**Asp-Gln**

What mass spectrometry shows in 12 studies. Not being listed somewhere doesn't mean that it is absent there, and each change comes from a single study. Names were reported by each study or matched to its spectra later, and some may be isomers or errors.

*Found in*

inflorescence (Cannabis sativa) — 1 study
antler tip mesenchyme (Cervus nippon) — 1 study
hindgut (Cyprinus carpio) — 1 study
hindgut (Cyprinus carpio with Aeromonas hydrophila) — 1 study
cultured cells (Helicobacter pylori) — 1 study
liver (Homo sapiens) — 1 study
semen (Homo sapiens) — 1 study
cultured cells (Klebsiella pneumoniae) — 1 study
intestinal contents (Micropterus salmoides) — 1 study
blood serum (Mus musculus) — 1 study
colon (Mus musculus) — 1 study
root (Prunus mume with Prunus persica) — 1 study
root (Prunus mume) — 1 study
cultured cells (Staphylococcus aureus) — 1 study